Metabolites detected in Caulobacter crescentus cells by HILIC LC-MS in positive mode

Caulobacter crescentus is a freshwater bacterium that divides asymmetrically into a stalked and a swarmer cell, which makes it a model for the bacterial cell cycle. Cultures were synchronized and sampled over 160 minutes after release, alongside asynchronous control cultures. Cells were collected by fast filtration and extracted with a cold acidified organic solvent. Fully 13C-labelled Caulobacter extract was added as an internal standard so that only signals with a matching labelled partner were kept as cellular metabolites.

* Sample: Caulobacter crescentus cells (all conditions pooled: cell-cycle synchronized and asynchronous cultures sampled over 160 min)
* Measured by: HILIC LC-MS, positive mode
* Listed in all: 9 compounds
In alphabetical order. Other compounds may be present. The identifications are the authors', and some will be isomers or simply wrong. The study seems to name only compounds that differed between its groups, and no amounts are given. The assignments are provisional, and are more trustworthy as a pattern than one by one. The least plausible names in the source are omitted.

* 5'-Phosphoribosyl-N-formylglycinamide
* Adenosine
* AMP
* Glutathione
* Isoleucine
* Lysine
* Methionine
* O-Acetylhomoserine
* S-Adenosylmethionine

Several of these names belong to sulfur and methyl-group metabolism: methionine, S-adenosylmethionine, O-acetylhomoserine (a precursor in methionine synthesis) and glutathione. The remaining names are amino acids and purine-related compounds, including an intermediate of de novo purine synthesis.